**Metabolites detected in soybean roots by negative-mode reverse-phase LC-MS**

Roots of soybean (Glycine max) seedlings were grown either without antibiotic or with 10 mg/L tetracycline for 7 days, then extracted with cold methanol and profiled by untargeted reverse-phase liquid chromatography–mass spectrometry in negative ion mode. Tetracycline is a veterinary antibiotic that reaches farmland through manure and can inhibit plant root growth. This page lists the compounds annotated across both conditions together, without amounts.

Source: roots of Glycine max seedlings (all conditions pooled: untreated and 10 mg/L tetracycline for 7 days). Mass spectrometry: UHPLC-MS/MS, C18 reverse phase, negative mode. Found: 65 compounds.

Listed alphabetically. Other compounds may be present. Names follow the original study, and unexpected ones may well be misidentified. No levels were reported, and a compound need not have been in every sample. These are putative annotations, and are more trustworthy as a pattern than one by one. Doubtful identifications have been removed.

12,13-DiHOME; 12-OPDA; 13-HODE; 13-HOTrE; 16-Hydroxyhexadecanoic acid; 2-Isopropylmalic acid; 4-Hydroxycinnamic acid; 9,10-DiHOME; Abscisic acid.
Ala-Leu; Ala-Trp; Allantoin; Arginine; Ascorbic acid; Asp-Glu; Asp-Phe; cis-Aconitic acid; Citric acid.
Citrulline; CMP; Daidzein; Dihydroorotic acid; Formononetin; Fructose; Fructose 1,6-bisphosphate; Fumaric acid; Galactose.
GDP; Genistein; Gluconic acid; Glucose 1-phosphate; Glucuronic acid; Glutamine; GMP; Guanosine; Indole-3-acetyl-aspartic acid.
Inositol; Isoliquiritigenin; Jasmonic acid; LPC 18:1; LPE 16:0; LPE 18:1; LPE 18:3; LPG 18:3; Malic acid.
Malonic acid; N-Acetylglutamic acid; Naringenin; Pantothenic acid; Pipecolic acid; Pyridoxine; Raffinose; Ribose; Salicylic acid 2-O-glucoside.
Soyasaponin I; Sucrose; Threonic acid; Thymidine; UDP; UDP-galactose; UDP-N-acetylglucosamine; UMP; Uridine.
Xanthine; Xanthosine.

The list covers central carbon metabolism, including TCA cycle acids, sugars and sugar phosphates, nucleotide sugars, and nucleotides. It also includes legume-typical isoflavonoids (daidzein, genistein, formononetin), soyasaponin I and the ureide allantoin. Oxylipins of the jasmonate pathway (12-OPDA, jasmonic acid) and hydroxylated fatty acids are present, as are abscisic acid and the auxin conjugate indole-3-acetyl-aspartic acid.